## Metabolites detected in subtropical forest topsoil from China by negative-mode HILIC LC-MS

Surface soil (0–20 cm) was sampled after removing litter from three contrasting forest types in a subtropical region of China. The forest types differ in litter quality, soil structure and microbial communities, and samples from all of them are pooled here. Soil extracts were analysed by untargeted hydrophilic-interaction liquid chromatography–mass spectrometry in negative ion mode. Identifications are putative, based on accurate mass, retention time and fragmentation spectra.

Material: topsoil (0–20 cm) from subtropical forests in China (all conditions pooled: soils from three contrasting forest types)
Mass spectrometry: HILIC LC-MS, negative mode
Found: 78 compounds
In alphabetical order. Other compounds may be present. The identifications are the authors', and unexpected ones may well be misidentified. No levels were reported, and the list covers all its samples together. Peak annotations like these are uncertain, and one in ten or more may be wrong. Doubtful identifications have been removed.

10,16-Dihydroxyhexadecanoic acid
16-Hydroxyhexadecanoic acid
2-Hydroxybutyric acid
3-Hydroxybutyric acid
3-Hydroxydecanoic acid
3-Hydroxyoctanoic acid
3-Methyl-2-oxovaleric acid
4-Hydroxybenzaldehyde
4-Hydroxybenzoic acid
4-Hydroxycinnamic acid
Alanine
Allantoin
Arabitol
Arachidic acid
Azelaic acid
Behenic acid
Benzoic acid
Butyric acid
Capric acid
Caproic acid
Caprylic acid
Catechin
Deoxyguanosine
Deoxyuridine
Emodin
Ferulic acid
Fructose
Fumaric acid
Galactose
Gluconolactone
Glutamic acid
Glutaric acid
Gly-Ala
Heptadecanoic acid
Kaempferol
Lactic acid
Lauric acid
Leucine
Lignoceric acid
LPG 16:0
LPG 18:1
Malic acid
Malonic acid
Mannitol
myo-Inositol
Myristic acid
Nonadecanoic acid
Nonanoic acid
Oleic acid
Oxalic acid
Palmitic acid
Palmitoleic acid
PE 16:0_16:1
PE 16:0_17:1
Pentadecanoic acid
PG 16:0_18:1
Phe-Leu
Phe-Val
Phenylacetic acid
Phosphate
Propionic acid
Pyroglutamic acid
Quinic acid
Ribitol
Salicylic acid
Stearic acid
Succinic acid
Sucrose
Syringic acid
Thymidine
Thymine
Trehalose
Uracil
Uridine
Valeric acid
Valine
Vanillic acid
Xanthine

The names show where soil organic matter comes from. Ferulic, vanillic, syringic and 4-hydroxybenzoic acids are typical lignin breakdown products, and 10,16-dihydroxyhexadecanoic and 16-hydroxyhexadecanoic acids are monomers of plant cutin and suberin. Microbial sources appear as membrane lipids (PE, PG and LPG species), and trehalose, mannitol and arabitol are common in fungi.